**Lipid differences between WHO grade II and grade I human meningiomas (negative-mode LC-MS)**

Atypical (grade II) meningiomas recur more often than benign grade I tumours, although the two can be hard to tell apart clinically. Flash-frozen resected tumours of each grade were compared by untargeted reversed-phase LC-MS lipidomics in negative ion mode.

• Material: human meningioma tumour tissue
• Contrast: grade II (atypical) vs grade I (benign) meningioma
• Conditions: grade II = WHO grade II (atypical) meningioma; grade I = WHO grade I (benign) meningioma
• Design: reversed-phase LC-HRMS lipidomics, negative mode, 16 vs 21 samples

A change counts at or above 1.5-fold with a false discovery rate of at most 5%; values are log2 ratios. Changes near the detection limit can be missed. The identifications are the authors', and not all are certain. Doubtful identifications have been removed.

Of 90 compounds tested, 4 were higher and 4 lower in “grade II” than in “grade I”.

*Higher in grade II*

| name | log2 ratio | replicates agreeing |
| --- | --- | --- |
| LPC 16:1 | +0.8 | 16/16 |
| PC 14:0_16:0 | +0.7 | 15/16 |
| HexCer 18:1;O2/22:0 | +0.6 | 14/16 |
| PC O-18:0/20:4 | +0.6 | 14/16 |

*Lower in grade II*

| molecule | log2 ratio | replicates agreeing |
| --- | --- | --- |
| PE P-16:0/18:2 | -0.7 | 15/16 |
| PE 16:0_18:2 | -0.6 | 13/16 |
| PE P-18:0/18:1 | -0.6 | 15/16 |
| PE P-16:0/18:1 | -0.6 | 14/16 |

Ethanolamine plasmalogens with 18:1 or 18:2 chains, and PE 16:0_18:2, are modestly lower in atypical tumours. LPC 16:1, PC 14:0_16:0, a hexosylceramide and PC O-18:0/20:4 are modestly higher. All these changes are under twofold.